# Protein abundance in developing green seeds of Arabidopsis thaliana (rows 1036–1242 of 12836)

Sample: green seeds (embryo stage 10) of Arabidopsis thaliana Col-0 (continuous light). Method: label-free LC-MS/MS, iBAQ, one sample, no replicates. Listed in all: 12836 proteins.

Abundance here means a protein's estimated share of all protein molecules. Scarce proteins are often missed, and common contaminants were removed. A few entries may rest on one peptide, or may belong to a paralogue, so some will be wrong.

Gene	Protein	Amount (%)
At1g26550	Peptidyl-prolyl cis-trans isomerase	0.017
PIMT1	Protein-L-isoaspartate O-methyltransferase 1	0.017
RGP1	UDP-arabinopyranose mutase 1	0.017
SKS2	Monocopper oxidase-like protein SKS2	0.017
At1g67680	Signal recognition particle subunit SRP72	0.017
GRF4	14-3-3-like protein GF14 phi	0.017
SBP1	Selenium-binding protein 1	0.017
At4g32940	Vacuolar-processing enzyme gamma-isozyme	0.017
CPX1	Coproporphyrinogen-III oxidase 1, chloroplastic	0.017
CYP19-3	Peptidyl-prolyl cis-trans isomerase CYP19-3	0.017
At5g23400	(thale cress) hypothetical protein	0.017
SPR1	Protein SPIRAL1	0.017
At4g30010	AT4g30010/F6G3_40	0.017
At5g21105	L-ascorbate oxidase	0.017
TUBB6	Tubulin beta-6 chain	0.017
ACCT1	Acetyl-CoA acetyltransferase 1	0.017
At4g28440	Uncharacterized protein At4g28440	0.017
ADK2	Adenosine kinase 2	0.017
At2g25970	K Homology domain-containing protein	0.017
At4g37550	Acetamidase/Formamidase family protein	0.017
At1g07985	Expressed protein	0.017
CYSC1	Bifunctional L-3-cyanoalanine synthase/cysteine synthase C1, mitochondrial	0.017
UGT84A2	UDP-glycosyltransferase 84A2	0.017
LACS6	Long chain acyl-CoA synthetase 6, peroxisomal	0.017
GSTU19	Glutathione S-transferase U19	0.017
At1g09620	Leucine--tRNA ligase, cytoplasmic	0.016
SEC23F	Protein transport protein SEC23 F	0.016
TBL38		0.016
At4g24830	Argininosuccinate synthase, chloroplastic	0.016
AT1G51400		0.016
At2g45300	3-phosphoshikimate 1-carboxyvinyltransferase, chloroplastic	0.016
CSY4	Citrate synthase 4, mitochondrial	0.016
GBSS1	Granule-bound starch synthase 1, chloroplastic/amyloplastic	0.016
CYOP	Probable cytosolic oligopeptidase A	0.016
At1g29880	Glycine--tRNA ligase, mitochondrial 1	0.016
STR2	Thiosulfate/3-mercaptopyruvate sulfurtransferase 2	0.016
CCT3	T-complex protein 1 subunit gamma	0.016
At1g48990	F27J15.22	0.016
PAP3	Probable plastid-lipid-associated protein 3, chloroplastic	0.016
At5g55070	Dihydrolipoyllysine-residue succinyltransferase component of 2-oxoglutarate dehydrogenase complex 1, mitochondrial	0.016
PGMP	Phosphoglucomutase, chloroplastic	0.016
FAX3	Protein FATTY ACID EXPORT 3, chloroplastic	0.016
LYM1	LysM domain-containing GPI-anchored protein 1	0.016
VHA-C	V-type proton ATPase subunit C	0.016
UBP13	Ubiquitin C-terminal hydrolase 13	0.016
GAPC2	Glyceraldehyde-3-phosphate dehydrogenase GAPC2, cytosolic	0.016
AMY1	Alpha-amylase 1	0.016
SDH5	Succinate dehydrogenase subunit 5, mitochondrial	0.016
GAMMACAL1	Gamma carbonic anhydrase-like 1, mitochondrial	0.016
MBD10	Methyl-CpG-binding domain-containing protein 10	0.016
VEP1	3-oxo-Delta(4,5)-steroid 5-beta-reductase	0.016
At2g34040	Apoptosis inhibitory protein 5 (API5)	0.016
CLPP5	ATP-dependent Clp protease proteolytic subunit 5, chloroplastic	0.016
LEA29	Late embryogenesis abundant protein 29	0.016
HISN1B	ATP phosphoribosyltransferase 2, chloroplastic	0.016
FTSH8	ATP-dependent zinc metalloprotease FTSH 8, chloroplastic	0.016
UGT89C1	Flavonol 7-O-rhamnosyltransferase	0.016
At1g78040	Pollen Ole e 1 allergen and extensin family protein	0.016
At5g27470	Serine--tRNA ligase, cytoplasmic	0.016
PER17	Peroxidase 17	0.016
CAP1	Cyclase-associated protein 1	0.016
At1g11360	UspA domain-containing protein	0.016
HACL	2-hydroxyacyl-CoA lyase	0.016
RTNLB3	Reticulon-like protein B3	0.016
At4g15390	HSR201 like protein	0.016
VPS29	Vacuolar protein sorting-associated protein 29	0.016
PER55	Peroxidase 55	0.016
SKU5	Monocopper oxidase-like protein SKU5	0.016
At5g26710	Glutamate--tRNA ligase, cytoplasmic	0.016
DOX1	Alpha-dioxygenase 1	0.016
AT4G38810		0.016
COX2	Cytochrome c oxidase subunit 2	0.016
PPA2	Soluble inorganic pyrophosphatase 2	0.016
HSP70-7	Heat shock 70 kDa protein 7, chloroplastic	0.016
RACK1C	Small ribosomal subunit protein RACK1x	0.015
RPL13D	Large ribosomal subunit protein eL13x	0.015
At1g50380	Prolyl endopeptidase	0.015
OTC	Ornithine transcarbamylase, chloroplastic	0.015
petB	Cytochrome b6	0.015
UGP2	UTP--glucose-1-phosphate uridylyltransferase 2	0.015
UBP1C	Oligouridylate-binding protein 1C	0.015
UBP14	Ubiquitin carboxyl-terminal hydrolase 14	0.015
ACP3	Acyl carrier protein 3, chloroplastic	0.015
GLDP1	Glycine dehydrogenase (decarboxylating) 1, mitochondrial	0.015
SMT2	24-methylenesterol C-methyltransferase 2	0.015
AT3G15690		0.015
DSEL	Phospholipase A1-IIgamma	0.015
CCT2	T-complex protein 1 subunit beta	0.015
At3g04150	Putative germin-like protein subfamily 1 member 2	0.015
RPN6	26S proteasome non-ATPase regulatory subunit 11 homolog	0.015
ATPC	ATP synthase subunit gamma, mitochondrial	0.015
sks4		0.015
RPS3A	Small ribosomal subunit protein uS3z	0.015
At3g62360	Uncharacterized protein At3g62360	0.015
LHCA4	Chlorophyll a-b binding protein 4, chloroplastic	0.015
PARP3	Protein ADP-ribosyltransferase PARP3	0.015
SYNC1	Asparagine--tRNA ligase, cytoplasmic 1	0.015
PATL3	Patellin-3	0.015
GAL1	Galactokinase	0.015
At3g15020	Malate dehydrogenase 2, mitochondrial	0.015
CARA	Carbamoyl phosphate synthase small chain, chloroplastic	0.015
TUBB5	Tubulin beta-5 chain	0.015
At2g18360	Alpha/beta-Hydrolases superfamily protein	0.015
BXL3	Beta-D-xylosidase 3	0.015
CSY3	Citrate synthase 3, peroxisomal	0.015
At3g13930	Dihydrolipoyllysine-residue acetyltransferase component 2 of pyruvate dehydrogenase complex, mitochondrial	0.015
NQR		0.015
CYB	Transmembrane emp24 domain-containing protein p24delta4	0.015
At5g44310	Late embryogenesis abundant protein (LEA) family protein	0.015
At2g05580	Uncharacterized protein	0.015
PSB28	Photosystem II reaction center PSB28 protein, chloroplastic	0.015
At2g27730	Uncharacterized protein At2g27730, mitochondrial	0.015
PSL5	Probable glucan 1,3-alpha-glucosidase	0.015
RFNR1	Ferredoxin--NADP reductase, root isozyme 1, chloroplastic	0.015
RPL24B	Large ribosomal subunit protein eL24y	0.015
GGT2	Glutathione hydrolase 2	0.015
PAA1	Proteasome subunit alpha type-6-A	0.015
PDX13	Pyridoxal 5'-phosphate synthase subunit PDX1.3	0.015
At3g02900	Low-density receptor-like protein	0.015
SOUL-1		0.015
APX3	L-ascorbate peroxidase 3	0.015
At1g16350	Inosine-5'-monophosphate dehydrogenase 2	0.015
At1g47840	Hexokinase-like 1 protein	0.015
SEC13A	Protein transport protein SEC13 homolog A	0.015
RABE1C	Ras-related protein RABE1c	0.015
At1g47710	Serpin-ZX	0.015
At5g51830	Probable fructokinase-7	0.015
AT5G60160		0.015
At3g57890	TBCC domain-containing protein 1	0.015
TMN3	Transmembrane 9 superfamily member 3	0.015
LCR62	Putative defensin-like protein 170	0.015
At1g66250	Glucan endo-1,3-beta-glucosidase 2	0.015
ECA1	Calcium-transporting ATPase 1, endoplasmic reticulum-type	0.014
At1g62070	F19K23.2 protein	0.014
At1g75280	Isoflavone reductase homolog P3	0.014
MAP65-1	65-kDa microtubule-associated protein 1	0.014
PPDK	Pyruvate, phosphate dikinase 1, chloroplastic	0.014
DHNAT1	1,4-dihydroxy-2-naphthoyl-CoA thioesterase 1	0.014
HEMB1	Delta-aminolevulinic acid dehydratase 1, chloroplastic	0.014
ALEU	Thiol protease aleurain	0.014
ECHIA	Probable enoyl-CoA hydratase 1, peroxisomal	0.014
At1g14010	Transmembrane emp24 domain-containing protein p24delta7	0.014
CSP4	Cold shock domain-containing protein 4	0.014
NUCL1	Nucleolin 1	0.014
UNI	Disease resistance protein UNI	0.014
CSP2	Cold shock protein 2	0.014
CCT1	T-complex protein 1 subunit alpha	0.014
TIC110	Protein TIC110, chloroplastic	0.014
At1g60420	Probable nucleoredoxin 1	0.014
AT5G63620		0.014
UBP6	Ubiquitin carboxyl-terminal hydrolase 6	0.014
HXK1	Hexokinase-1	0.014
At4g10480	Nascent polypeptide-associated complex subunit alpha-like protein 4	0.014
RPL9	Large ribosomal subunit protein bL9c	0.014
KAT1	3-ketoacyl-CoA thiolase 1, peroxisomal	0.014
At3g11400	Eukaryotic translation initiation factor 3 subunit like protein	0.014
At4g12130	Putative transferase At4g12130, mitochondrial	0.014
At1g20050	Probable 3-beta-hydroxysteroid-Delta(8),Delta(7)-isomerase	0.014
OEP37	Outer envelope pore protein 37, chloroplastic	0.014
CER26	Protein ECERIFERUM 26	0.014
NRP1	NAP1-related protein 1	0.014
ADF3	Actin-depolymerizing factor 3	0.014
RGGB	RGG repeats nuclear RNA binding protein B	0.014
At2g33590	CRL1	0.014
CML13	Probable calcium-binding protein CML13	0.014
MSI4	WD-40 repeat-containing protein MSI4	0.014
At2g35010	Thioredoxin O1, mitochondrial	0.014
At3g60340	Palmitoyl-protein thioesterase 1	0.014
AXS2	UDP-D-apiose/UDP-D-xylose synthase 2	0.014
FER1	Ferritin-1, chloroplastic	0.014
APXS	L-ascorbate peroxidase S, chloroplastic/mitochondrial	0.014
At2g20490	H/ACA ribonucleoprotein complex subunit 3-like protein	0.014
ENODL4	Early nodulin-like protein 4	0.014
PSRP2	Small ribosomal subunit protein cS22	0.014
At3g20790	NAD(P)-binding Rossmann-fold superfamily protein	0.014
MES10	Methylesterase 10	0.014
GLYR1	Glyoxylate/succinic semialdehyde reductase 1	0.014
At2g25770	Polyketide cyclase/dehydrase and lipid transport superfamily protein	0.014
SKS1	Monocopper oxidase-like protein SKS1	0.014
CP12-1	Calvin cycle protein CP12-1, chloroplastic	0.014
STL2P	SEC12-like protein 2	0.014
DDI1	Protein DNA-DAMAGE INDUCIBLE 1	0.014
At1g11170	Lysine ketoglutarate reductase trans-splicing-like protein (DUF707)	0.014
CCR1	Cinnamoyl-CoA reductase 1	0.014
WIN1	Acetylornithine aminotransferase, chloroplastic/mitochondrial	0.014
NFYC9	Nuclear transcription factor Y subunit C-9	0.014
At3g56460	Enoyl reductase (ER) domain-containing protein	0.014
GRF10	14-3-3-like protein GF14 epsilon	0.014
ATSEH		0.014
NAP1;1	Nucleosome assembly protein 1;1	0.014
At3g48410	Alpha/beta-Hydrolases superfamily protein	0.014
PDIL5-2	Protein disulfide-isomerase 5-2	0.013
AT3G23570		0.013
GRXC1	Glutaredoxin-C1	0.013
CXE18	Probable carboxylesterase 18	0.013
UVR8	Ultraviolet-B receptor UVR8	0.013
FAAH	Fatty acid amide hydrolase	0.013
PBC1	Proteasome subunit beta type-3-A	0.013
At4g34480	Glucan endo-1,3-beta-glucosidase 7	0.013
PURA1	Transcription factor Pur-alpha 1	0.013
RPL31B	Large ribosomal subunit protein eL31y	0.013
NTF2A	Nuclear transport factor 2A	0.013
OASC	Cysteine synthase, mitochondrial	0.013
GLU2	Ferredoxin-dependent glutamate synthase 2, chloroplastic	0.013
At5g11810	Uncharacterized protein	0.013
GAPCP1	Glyceraldehyde-3-phosphate dehydrogenase GAPCP1, chloroplastic	0.013
RPT5A	26S proteasome regulatory subunit 6A homolog A	0.013